Metabolites of uninfected Arabidopsis thaliana Col-0 rosette leaves (reverse-phase LC-MS, negative mode)

Rosette leaves of four-week-old wild-type Col-0 Arabidopsis were harvested at the start of an infection time course, before Pseudomonas syringae pv. maculicola ES4326 had acted, and frozen at once. Metabolites were extracted in methanol–water and detected by untargeted reverse-phase LC-MS in negative ion mode. Names come from spectral library matching and are tentative.

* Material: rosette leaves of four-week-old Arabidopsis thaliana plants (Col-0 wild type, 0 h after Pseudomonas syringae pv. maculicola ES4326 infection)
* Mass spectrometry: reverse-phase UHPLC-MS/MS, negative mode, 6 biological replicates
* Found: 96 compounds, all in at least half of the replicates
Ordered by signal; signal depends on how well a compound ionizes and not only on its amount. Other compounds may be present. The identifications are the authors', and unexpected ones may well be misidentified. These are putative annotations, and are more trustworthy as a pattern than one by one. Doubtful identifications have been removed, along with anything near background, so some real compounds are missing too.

* FA 18:2;O3
* 4-Methoxyglucobrassicin
* 9-OxoOTrE
* Uridine
* Sinapoyl malate
* Dihydroxybenzoic acid pentoside
* Kaempferitrin
* FA 18:1;O3
* SQDG 16:0_18:3
* Pheophorbide A
* Malic acid
* UDP-galactose
* SQDG 18:3_18:3
* PG 16:1_18:3
* Arginine
* Asparagine
* Guanosine
* 2-Hydroxypalmitic acid
* PE 18:2_18:3
* 12-Hydroxyjasmonic acid glucoside
* Sinapoyl hexoside
* Fumaric acid
* Dehydroascorbic acid
* LPE 16:0
* Glucobrassicin
* Salicylic acid
* 4-Hydroxybenzoic acid glucoside
* LPE 18:2
* Citric acid
* Succinic acid
* Glutamine
* PE 36:4
* LPC 16:0
* Adenine
* 9-HODE
* Aspartic acid
* GMP
* LPC 18:2
* Azelaic acid
* Glutamic acid
* Glycerophosphoinositol
* 9,10-DiHOME
* Glucoraphanin
* dinor-OPDA
* Ser-Leu
* 8-Methylsulfinyloctyl glucosinolate
* Pantothenic acid
* Riboflavin
* Serine
* DGMG 18:3
* Threonic acid
* LPE 18:3
* N-Acetylglutamic acid
* Sulfo jasmonate
* Val-Ile
* UMP
* PI 34:2
* 2-Oxoglutaric acid
* Traumatic acid
* Phenylalanine
* Tryptophan
* S-Adenosylhomocysteine
* Glucose
* Glyceric acid
* Ala-Leu
* Inosine
* Tyrosine
* Caffeic acid
* Gly-Ile
* Thr-Ile
* Glucoalyssin
* Thr-Phe
* UDP-rhamnose
* Ferulic acid
* Ser-Phe
* Phe-Glu
* Tyr-Leu
* Phe-Thr
* Allantoic acid
* Tyr-Val
* Gly-Phe
* UDP-xylose
* Histidine
* 3-Methyl-2-oxovaleric acid
* Pro-Tyr
* Tyr-Glu
* Xanthosine
* Guanine
* Tyr-Pro
* Xylulose 5-phosphate
* Ribose
* Orotic acid
* Phe-Ile
* Phe-Asn
* Xanthine
* GDP-mannose

Oxidized C18 fatty acids, the indole glucosinolate 4-methoxyglucobrassicin, and sinapoyl malate, a UV-screening ester typical of Brassicaceae leaves, rank near the top. Chloroplast membrane lipids such as the sulfolipids SQDG 16:0_18:3 and 18:3_18:3 and PG 16:1_18:3 are also prominent, as are the chlorophyll breakdown product pheophorbide a and malate.